# Lipids detected in blood serum from breast cancer patients by negative-mode LC-MS

Blood serum from patients with breast cancer was analysed by reverse-phase liquid chromatography–mass spectrometry in negative ion mode to catalogue circulating lipids. The patients had tumours of four subtypes, defined by hormone receptor status and by HER2 level (zero, low or positive); here all are considered together. Serum lipids travel mainly in lipoprotein particles, whose surface carries phospholipids and sphingomyelin.

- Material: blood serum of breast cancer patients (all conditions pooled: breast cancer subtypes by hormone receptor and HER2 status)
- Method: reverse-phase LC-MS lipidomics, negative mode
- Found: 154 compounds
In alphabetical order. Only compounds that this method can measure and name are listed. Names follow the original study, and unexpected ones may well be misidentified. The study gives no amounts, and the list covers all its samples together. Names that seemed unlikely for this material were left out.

Cer 18:1;O2/16:0; Cer 18:1;O2/18:0; Cer 18:1;O2/20:0; Cer 18:1;O2/22:0; Cer 18:1;O2/23:0; Cer 18:1;O2/24:0; Cer 42:0;O2; Hex2Cer 32:1;O2.
Hex2Cer 34:1;O2; Hex2Cer 42:1;O2; Hex2Cer 42:2;O2; HexCer 18:1;O2/22:0; HexCer 18:1;O2/24:0; HexCer 18:1;O2/24:1; LPC 14:0; LPC 15:0.
LPC 16:0; LPC 16:1; LPC 17:0; LPC 18:0; LPC 18:1; LPC 18:2; LPC 18:3; LPC 20:0.
LPC 20:1; LPC 20:2; LPC 20:3; LPC 20:4; LPC 20:5; LPC 22:4; LPC 22:5; LPC 22:6.
LPC O-16:0; LPC O-16:1; LPC O-18:0; LPC O-18:1; LPE 16:0; LPE 16:1; LPE 18:0; LPE 18:1.
LPE 18:2; LPE 20:3; LPE 20:4; LPE 22:6; LPI 18:0; LPI 18:2; LPI 20:4; PC 14:0_16:0.
PC 14:0_18:2; PC 14:0_20:4; PC 15:0_16:0; PC 15:0_18:1; PC 15:0_18:2; PC 15:0_20:4; PC 16:0_16:0; PC 16:0_16:1.
PC 16:0_17:0; PC 16:0_18:0; PC 16:0_18:1; PC 16:0_20:3; PC 16:0_20:4; PC 16:0_20:5; PC 16:0_22:4; PC 16:0_22:6.
PC 16:1_18:1; PC 16:1_18:2; PC 17:0_18:1; PC 17:0_18:2; PC 17:0_20:4; PC 18:0_18:0; PC 18:0_18:1; PC 18:0_20:3.
PC 18:0_20:4; PC 18:0_20:5; PC 18:0_22:4; PC 18:0_22:5; PC 18:0_22:6; PC 18:1_18:1; PC 18:1_18:2; PC 18:1_22:5.
PC 18:1_22:6; PC 18:2_18:2; PC 18:2_20:4; PC O-16:0_16:0; PC O-16:0_16:1; PC O-16:0_18:1; PC O-16:0_18:2; PC O-16:1_16:0.
PC O-16:1_18:1; PC O-16:1_18:2; PC O-16:1_20:3; PC O-16:1_20:4; PC O-16:1_22:5; PC O-16:1_22:6; PC O-18:0_16:0; PC O-18:0_18:1.
PC O-18:0_18:2; PC O-18:0_20:4; PC O-18:1_20:4; PE 16:0_16:1; PE 16:0_18:0; PE 16:0_18:1; PE 16:0_18:2; PE 16:0_20:4.
PE 16:0_20:5; PE 16:0_22:6; PE 18:0_18:1; PE 18:0_20:3; PE 18:0_20:4; PE 18:0_22:4; PE 18:0_22:5; PE 18:0_22:6.
PE 18:1_18:1; PE 18:1_18:2; PE 18:2_18:2; PE O-16:1_18:1; PE O-16:1_18:2; PE O-16:1_20:4; PE O-16:1_22:6; PE O-18:0_18:2.
PE O-18:1_16:0; PE O-18:1_18:1; PE O-18:1_18:2; PE O-18:1_20:4; PE O-18:1_22:6; PE O-34:1; PE O-34:2; PI 16:0_18:1.
PI 16:0_18:2; PI 16:0_20:4; PI 18:0_18:1; PI 18:0_18:2; PI 18:0_20:3; PI 18:0_20:4; PI 18:0_22:6; PI 18:1_18:2.
PI 18:1_20:4; SM 32:1;O2; SM 33:1;O2; SM 34:1;O2; SM 34:2;O2; SM 35:1;O2; SM 36:1;O2; SM 36:2;O2.
SM 38:1;O2; SM 38:2;O2; SM 39:1;O2; SM 40:1;O2; SM 40:2;O2; SM 41:1;O2; SM 41:2;O2; SM 42:1;O2.
SM 42:2;O2; SM 42:3;O2.

The identified species are glycerophospholipids (phosphatidylcholines, phosphatidylethanolamines, phosphatidylinositols and their lyso forms), sphingomyelins, ceramides and mono- and dihexosylceramides. Ether-linked phosphatidylcholines and phosphatidylethanolamines, including plasmalogen-type O-16:1 and O-18:1 species, are well represented, as are acyl chains with arachidonic (20:4) and docosahexaenoic (22:6) acid. Neutral lipids such as triglycerides and cholesteryl esters ionize mainly in positive mode, so they are not expected among negative-mode identifications.